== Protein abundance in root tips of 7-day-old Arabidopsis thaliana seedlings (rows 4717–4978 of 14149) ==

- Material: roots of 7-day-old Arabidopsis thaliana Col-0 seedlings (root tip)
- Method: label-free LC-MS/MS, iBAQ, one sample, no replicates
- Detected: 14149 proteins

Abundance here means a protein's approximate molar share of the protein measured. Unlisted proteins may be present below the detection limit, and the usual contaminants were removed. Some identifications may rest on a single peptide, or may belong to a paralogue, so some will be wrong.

4717. TOP1A, DNA topoisomerase 1 alpha [P30181] [18 ppm]
4718. At1g07020, Uncharacterized protein At1g07020 [AT1G07020] [18 ppm]
4719. At5g20550, (thale cress) hypothetical protein [AT5G20550] [18 ppm]
4720. LIP1, Lipoyl synthase, mitochondrial [Q9ZWT1] [18 ppm]
4721. AT3G09980 [18 ppm]
4722. DMR6, Protein DOWNY MILDEW RESISTANCE 6 [Q9FLV0] [18 ppm]
4723. GRF12, 14-3-3-like protein GF14 iota [Q9C5W6] [18 ppm]
4724. NUP50B, Nuclear pore complex protein NUP50B [Q9LW88] [18 ppm]
4725. KTI12, Protein KTI12 homolog [Q9LMH0] [18 ppm]
4726. COBL9, COBRA-like protein 9 [Q9FJ13] [18 ppm]
4727. BIR2, Inactive LRR receptor-like serine/threonine-protein kinase BIR2 [Q9LSI9] [18 ppm]
4728. At1g56140, Probable LRR receptor-like serine/threonine-protein kinase At1g56140 [C0LGH3] [18 ppm]
4729. ABCI17, ABC transporter I family member 17 [Q9C9W0] [18 ppm]
4730. TUBA1, Tubulin alpha-1 chain [P11139] [18 ppm]
4731. SMG7, Nonsense-mediated mRNA decay factor SMG7 [A9QM73] [18 ppm]
4732. At1g22800, Putative methyltransferase At1g22800, mitochondrial [O80543] [18 ppm]
4733. AUX1, Auxin transporter protein 1 [Q96247] [18 ppm]
4734. At5g14260, Uncharacterized protein At5g14260 [AT5G14260] [18 ppm]
4735. At1g68410, Probable protein phosphatase 2C 15 [Q9M9C6] [18 ppm]
4736. LRL1, Transcription factor LRL1 [Q9ZUG9] [18 ppm]
4737. AAA1, Katanin p60 ATPase-containing subunit A1 [Q9SEX2] [18 ppm]
4738. OSCA2.4, Hyperosmolality-gated Ca2+ permeable channel 2.4 [F4I248] [18 ppm]
4739. CSU2, Protein COP1 SUPPRESSOR 2 [F4HVZ5] [18 ppm]
4740. ZOP1, Zinc finger protein ZOP1 [Q7XA66] [18 ppm]
4741. At4g27380, AT4g27380/M4I22_190 [AT4G27380] [18 ppm]
4742. At1g64760, Glucan endo-1,3-beta-glucosidase 8 [Q6NKW9] [18 ppm]
4743. At3g29130, KxDL motif protein [AT3G29130] [18 ppm]
4744. At1g53710, Calcineurin-like metallo-phosphoesterase superfamily protein [AT1G53710] [18 ppm]
4745. HMA4, Putative cadmium/zinc-transporting ATPase HMA4 [O64474] [18 ppm]
4746. At2g42310, Uncharacterized protein [AT2G42310] [18 ppm]
4747. SAC5, Phosphoinositide phosphatase SAC5 [Q8RW97] [18 ppm]
4748. AT3G44850 [18 ppm]
4749. CYP79F2, Hexahomomethionine N-hydroxylase [Q9FUY7] [18 ppm]
4750. At5g15750, U3 small nucleolar ribonucleoprotein protein IMP3 [AT5G15750] [18 ppm]
4751. At5g02890, HXXXD-type acyl-transferase family protein [AT5G02890] [18 ppm]
4752. UGT79B3, UDP-glycosyltransferase 79B3 [Q9T081] [18 ppm]
4753. At5g55670, (thale cress) hypothetical protein [AT5G55670] [18 ppm]
4754. At1g71350, At1g71350 [AT1G71350] [18 ppm]
4755. FUT6, Fucosyltransferase 6 [Q9XI80] [18 ppm]
4756. LWD1, WD repeat-containing protein LWD1 [Q9LPV9] [18 ppm]
4757. P23-2, Co-chaperone protein p23-2 [Q6ID70] [18 ppm]
4758. CYP19-2, Peptidyl-prolyl cis-trans isomerase CYP19-2 [Q9SKQ0] [18 ppm]
4759. At2g16595, Translocon-associated protein subunit alpha [AT2G16595] [18 ppm]
4760. At3g01980, NAD(P)-binding Rossmann-fold superfamily protein [AT3G01980] [18 ppm]
4761. RPS1, Small ribosomal subunit protein bS1c [Q93VC7] [18 ppm]
4762. PAP1, Probable plastid-lipid-associated protein 1, chloroplastic [O81439] [18 ppm]
4763. B''ALPHA, Serine/threonine protein phosphatase 2A regulatory subunit B''alpha [Q9XGR4] [18 ppm]
4764. KOR2, Endoglucanase 7 [O04478] [18 ppm]
4765. NOF1, Protein NUCLEOLAR FACTOR 1 [Q8H1E7] [18 ppm]
4766. LFR, Armadillo repeat-containing protein LFR [Q9LS90] [18 ppm]
4767. At3g61270, Glycosyl transferase CAP10 domain-containing protein [AT3G61270] [18 ppm]
4768. NUDT26, Nudix hydrolase 26, chloroplastic [Q9CAF2] [18 ppm]
4769. CYP71B37, Cytochrome P450 71B37 [Q9LIP3] [18 ppm]
4770. IBR5, Protein-tyrosine-phosphatase IBR5 [Q84JU4] [18 ppm]
4771. RPS15AB, Small ribosomal subunit protein uS8mz [O82205] [18 ppm]
4772. PYM, Partner of Y14 and mago [Q9LPZ4] [18 ppm]
4773. PDIL1-5, Protein disulfide isomerase-like 1-5 [A3KPF5] [18 ppm]
4774. At4g08960, Serine/threonine-protein phosphatase 2A activator [AT4G08960] [18 ppm]
4775. LIP1P, Lipoyl synthase, chloroplastic [Q8LEE8] [18 ppm]
4776. At4g30990, ARM repeat superfamily protein [AT4G30990] [18 ppm]
4777. RAF24, RAF-like serine/threonine-protein kinase 24 [O64768] [18 ppm]
4778. RH42, DEAD-box ATP-dependent RNA helicase 42 [Q8H0U8] [17 ppm]
4779. LHT1, Lysine histidine transporter 1 [Q9FKS8] [17 ppm]
4780. GRXS16, Bifunctional monothiol glutaredoxin-S16, chloroplastic [Q8H7F6] [17 ppm]
4781. BETAC-AD, Beta-adaptin-like protein C [O81742] [17 ppm]
4782. TIC22L, Protein TIC 22-like, chloroplastic [F4J469] [17 ppm]
4783. At4g28200, Uncharacterized protein At4g28200 [AT4G28200] [17 ppm]
4784. TPR1, Topless-related protein 1 [Q0WV90] [17 ppm]
4785. AGAL1, Alpha-galactosidase 1 [Q9FT97] [17 ppm]
4786. CALS10, Callose synthase 10 [Q9SJM0] [17 ppm]
4787. ATG16, Autophagy-related protein 16 [Q6NNP0] [17 ppm]
4788. FKFBP, 6-phosphofructo-2-kinase/fructose-2,6-bisphosphatase [Q9MB58] [17 ppm]
4789. CBSCBSPB4 [AT5G50640] [17 ppm]
4790. At4g20330, Transcription initiation factor IIE subunit beta [AT4G20330] [17 ppm]
4791. AT3G12915 [17 ppm]
4792. At5g53860, Uncharacterized protein At5g53860 [AT5G53860] [17 ppm]
4793. NHL1, NDR1/HIN1-like protein 1 [Q9SRN0] [17 ppm]
4794. NDB1, External alternative NAD(P)H-ubiquinone oxidoreductase B1, mitochondrial [Q1JPL4] [17 ppm]
4795. FPP4, Filament-like plant protein 4 [Q0WSY2] [17 ppm]
4796. SCPL40, Serine carboxypeptidase-like 40 [Q0WRX3] [17 ppm]
4797. At4g30310, FGGY carbohydrate kinase domain-containing protein [AT4G30310] [17 ppm]
4798. GWD1, Alpha-glucan water dikinase 1, chloroplastic [Q9SAC6] [17 ppm]
4799. ZDS1, Zeta-carotene desaturase, chloroplastic/chromoplastic [Q38893] [17 ppm]
4800. CDKF-1, Cyclin-dependent kinase F-1 [O80345] [17 ppm]
4801. At1g15860, Defective in cullin neddylation protein [AT1G15860] [17 ppm]
4802. SPPA, Serine protease SPPA, chloroplastic [Q9C9C0] [17 ppm]
4803. OEP24A, Outer envelope pore protein 24A, chloroplastic [Q1H5C9] [17 ppm]
4804. CSLA2, Glucomannan 4-beta-mannosyltransferase 2 [Q9FNI7] [17 ppm]
4805. At3g45770, Enoyl-[acyl-carrier-protein] reductase, mitochondrial [Q8LCU7] [17 ppm]
4806. RABH1E, Ras-related protein RABH1e [Q9LFT9] [17 ppm]
4807. PAT14, Probable protein S-acyltransferase 14 [Q8VYP5] [17 ppm]
4808. AT5G05480 [17 ppm]
4809. GT7, Putative glycosyltransferase 7 [O81007] [17 ppm]
4810. At2g37020, Translin family protein [AT2G37020] [17 ppm]
4811. MEB2, Membrane protein of ER body 2 [F4KFS7] [17 ppm]
4812. At2g19790, AP-4 complex subunit sigma [O82201] [17 ppm]
4813. PAT13, Probable protein S-acyltransferase 13 [Q94C49] [17 ppm]
4814. At5g23920, DUF7733 domain-containing protein [AT5G23920] [17 ppm]
4815. RH39, DEAD-box ATP-dependent RNA helicase 39 [Q56X76] [17 ppm]
4816. AHL4, AT-hook motif nuclear-localized protein 4 [Q9FHM5] [17 ppm]
4817. At3g33530, Transducin family protein / WD-40 repeat family protein [AT3G33530] [17 ppm]
4818. HIPL2, HIPL2 protein [Q94F08] [17 ppm]
4819. At4g24100, Protein kinase domain-containing protein [AT4G24100] [17 ppm]
4820. DIR7, Dirigent protein 7 [Q9LID5] [17 ppm]
4821. CLPX3, CLP protease regulatory subunit CLPX3, mitochondrial [Q66GN9] [17 ppm]
4822. NCER2, Neutral ceramidase 2 [Q304B9] [17 ppm]
4823. SBE2.2, 1,4-alpha-glucan-branching enzyme 2-2, chloroplastic/amyloplastic [Q9LZS3] [17 ppm]
4824. At1g30910, MOSC domain-containing protein [AT1G30910] [17 ppm]
4825. At2g27140, At2g27140 [AT2G27140] [17 ppm]
4826. CSY1, Citrate synthase 1, peroxisomal [Q9LXS7] [17 ppm]
4827. At3g42950, Polygalacturonase [AT3G42950] [17 ppm]
4828. TSC10A, 3-dehydrosphinganine reductase TSC10A [Q0WRJ2] [17 ppm]
4829. PRN2, Pirin-like protein 2 [Q9ZW82] [17 ppm]
4830. MES1, Methylesterase 1 [Q8S8S9] [17 ppm]
4831. At1g27430, GYF domain-containing protein [AT1G27430] [17 ppm]
4832. UBC35, Ubiquitin-conjugating enzyme E2 35 [Q94A97] [17 ppm]
4833. MBD6, Methyl-CpG-binding domain-containing protein 6 [Q9LTJ1] [17 ppm]
4834. UBA2B, UBP1-associated protein 2B [O80678] [17 ppm]
4835. At1g71750, Hypoxanthine phosphoribosyltransferase [AT1G71750] [17 ppm]
4836. XRCC4, DNA repair protein XRCC4 [Q682V0] [17 ppm]
4837. At4g31570, Nucleoporin [AT4G31570] [17 ppm]
4838. At3g44380, Water stress and hypersensitive response domain-containing protein [AT3G44380] [17 ppm]
4839. AT1G67580 [17 ppm]
4840. PDLP2, Plasmodesmata-located protein 2 [Q6NM73] [17 ppm]
4841. NHX1, Sodium/hydrogen exchanger 1 [Q68KI4] [17 ppm]
4842. MCCB, Methylcrotonoyl-CoA carboxylase beta chain, mitochondrial [Q9LDD8] [17 ppm]
4843. SCD2, Coiled-coil domain-containing protein SCD2 [Q8RWD5] [17 ppm]
4844. SCPL7, Serine carboxypeptidase-like 7 [Q9SQX6] [17 ppm]
4845. At1g04970, Putative BPI/LBP family protein At1g04970 [Q9MAU5] [17 ppm]
4846. CRWN3, Protein CROWDED NUCLEI 3 [Q9CA42] [17 ppm]
4847. GTE4, Transcription factor GTE4 [Q9LNC4] [17 ppm]
4848. GATB, Glutamyl-tRNA(Gln) amidotransferase subunit B, chloroplastic/mitochondrial [Q9FV81] [17 ppm]
4849. SUB1 [AT4G08810] [17 ppm]
4850. At5g62210, Embryo-specific protein 3 [AT5G62210] [17 ppm]
4851. AOX1C, Ubiquinol oxidase 1c, mitochondrial [O22048] [17 ppm]
4852. IF3-1, Translation initiation factor IF3-1, mitochondrial [Q6NLP2] [17 ppm]
4853. At3g62140, FAM192A/Fyv6 N-terminal domain-containing protein [AT3G62140] [17 ppm]
4854. HOS15, WD40 repeat-containing protein HOS15 [Q9FN19] [17 ppm]
4855. RFC1, Replication factor C subunit 1 [Q9C587] [17 ppm]
4856. At1g65985, Uncharacterized protein At1g65985 [AT1G65985] [17 ppm]
4857. NAA20, N-terminal acetyltransferase B complex catalytic subunit NAA20 [Q8LGI8] [17 ppm]
4858. RKL1, Probable inactive receptor kinase At1g48480 [Q9LP77] [17 ppm]
4859. RPL3A, Large ribosomal subunit protein uL3c [Q9SKX4] [17 ppm]
4860. HSP70-4, Heat shock 70 kDa protein 4 [Q9LHA8] [17 ppm]
4861. At1g01630, Putative polyphosphoinositide binding protein [AT1G01630] [17 ppm]
4862. AT4G15020 [17 ppm]
4863. At4g24290, MACPF domain-containing protein At4g24290 [Q9STW5] [17 ppm]
4864. RAP74, Transcription initiation factor IIF subunit alpha [Q9SU25] [17 ppm]
4865. At3g63260, non-specific serine/threonine protein kinase [AT3G63260] [17 ppm]
4866. ARD2, Acireductone dioxygenase 2 [Q8GXE2] [17 ppm]
4867. MAM1, Methylthioalkylmalate synthase 1, chloroplastic [Q9FG67] [17 ppm]
4868. ENGASE1, Cytosolic endo-beta-N-acetylglucosaminidase 1 [F4JZC2] [17 ppm]
4869. AHL1, AT-hook motif nuclear-localized protein 1 [Q8VYJ2] [17 ppm]
4870. CLPX1, CLP protease regulatory subunit CLPX1, mitochondrial [Q9FK07] [17 ppm]
4871. At2g28600, DEAD/DEAH-box helicase domain-containing protein [AT2G28600] [17 ppm]
4872. At4g24730, Manganese-dependent ADP-ribose/CDP-alcohol diphosphatase [Q9SB68] [17 ppm]
4873. ABCA2, ABC transporter A family member 2 [Q84K47] [17 ppm]
4874. CLC-C, Chloride channel protein CLC-c [Q96282] [17 ppm]
4875. At3g03340, Uncharacterized protein At3g03340 [AT3G03340] [17 ppm]
4876. COX11, Cytochrome c oxidase assembly protein COX11, mitochondrial [Q8GWR0] [17 ppm]
4877. SEU, Transcriptional corepressor SEUSS [Q8W234] [17 ppm]
4878. At4g36960, RRM domain-containing protein [AT4G36960] [17 ppm]
4879. SIA1, Sialyltransferase-like protein 1 [Q8VZJ0] [17 ppm]
4880. GET1, Protein GET1 [Q1H5D2] [17 ppm]
4881. At3g04500, (thale cress) hypothetical protein [AT3G04500] [17 ppm]
4882. XYLT, Beta-1,2-xylosyltransferase [Q9LDH0] [17 ppm]
4883. UGT73B5, UDP-glycosyltransferase 73B5 [Q9ZQG4] [17 ppm]
4884. At4g03200, Uncharacterized protein At4g03200 [AT4G03200] [17 ppm]
4885. LRR1, Leucine-rich repeat protein 1 [Q9FPJ5] [17 ppm]
4886. At1g30550, Trimethylguanosine synthase [AT1G30550] [17 ppm]
4887. CUT1, 3-ketoacyl-CoA synthase 6 [Q9XF43] [17 ppm]
4888. At4g08940, At4g08940 [AT4G08940] [17 ppm]
4889. AO1, Primary amine oxidase 1 [O23349] [17 ppm]
4890. MO1, Monooxygenase 1 [O81815] [17 ppm]
4891. FOLD1, Bifunctional protein FolD 1, mitochondrial [A2RVV7] [17 ppm]
4892. AOX1B, Ubiquinol oxidase 1b, mitochondrial [O23913] [17 ppm]
4893. SAE1B-2 [AT5G50680] [17 ppm]
4894. HAL3A, Phosphopantothenoylcysteine decarboxylase [Q9SWE5] [17 ppm]
4895. COX15, Heme A synthase COX15 [Q9FKT8] [17 ppm]
4896. At3g45740, Hydrolase family protein / HAD-superfamily protein [AT3G45740] [17 ppm]
4897. At1g08580, (thale cress) hypothetical protein [AT1G08580] [17 ppm]
4898. At5g49980, Transport inhibitor response 1-like protein [Q9LTX2] [17 ppm]
4899. AT4G12290 [17 ppm]
4900. At5g66950, Uncharacterized protein At5g66950 [AT5G66950] [17 ppm]
4901. GSTF6, Glutathione S-transferase F6 [P42760] [17 ppm]
4902. At1g47970, At1g47970 [AT1G47970] [17 ppm]
4903. SDHAF2, Succinate dehydrogenase assembly factor 2, mitochondrial [Q9FI44] [17 ppm]
4904. MFDX1, Adrenodoxin-like protein 1, mitochondrial [Q9M0V0] [17 ppm]
4905. PER47, Peroxidase 47 [Q9SZB9] [17 ppm]
4906. At1g03030, (thale cress) hypothetical protein [AT1G03030] [17 ppm]
4907. ADT3, Arogenate dehydratase 3, chloroplastic [Q9ZUY3] [16 ppm]
4908. AT5G17910 [16 ppm]
4909. PRF3, Profilin-3 [Q9FE63] [16 ppm]
4910. ARASP2, Probable membrane metalloprotease ARASP2, chloroplastic [O23053] [16 ppm]
4911. At5g60590, Threonylcarbamoyl-AMP synthase [AT5G60590] [16 ppm]
4912. At2g40230, (thale cress) hypothetical protein [AT2G40230] [16 ppm]
4913. At5g56730, Zinc protease PQQL-like [Q9FJT9] [16 ppm]
4914. NF-YB11, DNA polymerase II subunit B4 [Q9ZQH2] [16 ppm]
4915. At2g39270, Probable adenylate kinase 6, chloroplastic [Q84JF7] [16 ppm]
4916. ORP1C, Oxysterol-binding protein-related protein 1C [Q8L751] [16 ppm]
4917. DWA2, WD repeat-containing protein DWA2 [Q6NPN9] [16 ppm]
4918. VPS39, Vacuolar sorting protein 39 [Q8L5Y0] [16 ppm]
4919. SBH1, Sphinganine C4-monooxygenase 1 [Q8VYI1] [16 ppm]
4920. At3g26440, AT3G26440 protein [AT3G26440] [16 ppm]
4921. At4g13040, Ethylene-responsive transcription factor-like protein At4g13040 [Q56XP9] [16 ppm]
4922. DCAF1, DDB1- and CUL4-associated factor homolog 1 [Q9M086] [16 ppm]
4923. NF-YC11 [AT3G12480] [16 ppm]
4924. COR413PM1, Cold-regulated 413 plasma membrane protein 1 [Q9XIM7] [16 ppm]
4925. ARAC3, Rac-like GTP-binding protein ARAC3 [Q38912] [16 ppm]
4926. At1g18850, Uncharacterized protein [AT1G18850] [16 ppm]
4927. TOPP8, Serine/threonine-protein phosphatase PP1 isozyme 8 [O82734] [16 ppm]
4928. CHLI2, Magnesium-chelatase subunit ChlI-2, chloroplastic [Q5XF33] [16 ppm]
4929. At2g37050, Putative receptor-like protein kinase [AT2G37050] [16 ppm]
4930. IPT9, tRNA dimethylallyltransferase 9 [Q9C5J6] [16 ppm]
4931. At2g21190, ER lumen protein retaining receptor family protein [AT2G21190] [16 ppm]
4932. LTPG7, Non-specific lipid transfer protein GPI-anchored 7 [Q6NLF7] [16 ppm]
4933. PDE338, Protein PIGMENT DEFECTIVE 338, chloroplastic [Q9M9H4] [16 ppm]
4934. RPS9C, Small ribosomal subunit protein uS4y [Q9FLF0] [16 ppm]
4935. CUV, Pre-mRNA-splicing factor ATP-dependent RNA helicase DEAH7 [F4K2E9] [16 ppm]
4936. At1g71070, At1g71070/F23N20_6 [AT1G71070] [16 ppm]
4937. IP5P15, Type II inositol polyphosphate 5-phosphatase 15 [Q84W55] [16 ppm]
4938. At1g04990, Zinc finger CCCH domain-containing protein 3 [Q94AD9] [16 ppm]
4939. VCR, Varicose-related protein [Q9LTT9] [16 ppm]
4940. AT5G17270 [16 ppm]
4941. At5g53090, NAD(P)-binding Rossmann-fold superfamily protein [AT5G53090] [16 ppm]
4942. At1g35220, FAM91 carboxy-terminus protein [AT1G35220] [16 ppm]
4943. LRK10L-2.6, Protein SUPPRESSOR OF NPR1-1 CONSTITUTIVE 4 [D7SFH9] [16 ppm]
4944. AT5G45470 [16 ppm]
4945. NAC081, Protein ATAF2 [Q9C598] [16 ppm]
4946. ECI1, Enoyl-CoA delta isomerase 1, peroxisomal [O04469] [16 ppm]
4947. GSTU5, Glutathione S-transferase U5 [P46421] [16 ppm]
4948. TIM22-3, Mitochondrial import inner membrane translocase subunit TIM22-3 [Q6NKU9] [16 ppm]
4949. At3g27325, GPI inositol-deacylase [AT3G27325] [16 ppm]
4950. At2g16790, Gluconokinase [Q9SLE0] [16 ppm]
4951. At3g24570, Peroxisomal membrane 22 kDa (Mpv17/PMP22) family protein [AT3G24570] [16 ppm]
4952. HCF136, Photosystem II stability/assembly factor HCF136, chloroplastic [O82660] [16 ppm]
4953. At2g43880, Pectin lyase-like superfamily protein [AT2G43880] [16 ppm]
4954. FUT12, Putative fucosyltransferase-like protein [Q9FX97] [16 ppm]
4955. At5g24690, Uncharacterized protein At5g24690 [AT5G24690] [16 ppm]
4956. TNO1, Trans-Golgi network-localized SYP41-interacting protein 1 [F4I9A2] [16 ppm]
4957. UGT87A2, UDP-glycosyltransferase 87A2 [O64733] [16 ppm]
4958. At5g06120, ARM repeat superfamily protein [AT5G06120] [16 ppm]
4959. SAC8, Phosphoinositide phosphatase SAC8 [Q96328] [16 ppm]
4960. ACX1.2, Putative peroxisomal acyl-coenzyme A oxidase 1.2 [Q9ZQP2] [16 ppm]
4961. PEP7, Elicitor peptide 7 [P0C1T5] [16 ppm]
4962. VIP2, Inositol hexakisphosphate and diphosphoinositol-pentakisphosphate kinase VIP2 [Q84WW3] [16 ppm]
4963. UCC3, Uclacyanin-3 [Q96316] [16 ppm]
4964. At4g26480, KH domain-containing protein At4g26480 [Q0WLR1] [16 ppm]
4965. LRX6, Leucine-rich repeat extensin-like protein 6 [Q9LUI1] [16 ppm]
4966. NRPC1, DNA-directed RNA polymerase III subunit 1 [F4JXF9] [16 ppm]
4967. PURU1, Formyltetrahydrofolate deformylase 1, mitochondrial [Q93YQ3] [16 ppm]
4968. PER9, Peroxidase 9 [Q96512] [16 ppm]
4969. At5g63440, UPF0235 protein At5g63440 [Q8GWQ6] [16 ppm]
4970. TIM14-1, Mitochondrial import inner membrane translocase subunit TIM14-1 [Q8RV04] [16 ppm]
4971. At5g63010, Diphthine methyltransferase [AT5G63010] [16 ppm]
4972. At4g15420, Ubiquitin fusion degradation UFD1 family protein [AT4G15420] [16 ppm]
4973. GASA11, Gibberellin-regulated protein 11 [F4IQJ4] [16 ppm]
4974. TFCD, Tubulin-folding cofactor D [Q8L5R3] [16 ppm]
4975. CKL11, Casein kinase 1-like protein 11 [Q39050] [16 ppm]
4976. MCTP14, Multiple C2 domain and transmembrane region protein 14 [Q9SS68] [16 ppm]
4977. CML43, Probable calcium-binding protein CML43 [Q9FI19] [16 ppm]
4978. KTI6, Kunitz trypsin inhibitor 6 [Q0WNE5] [16 ppm]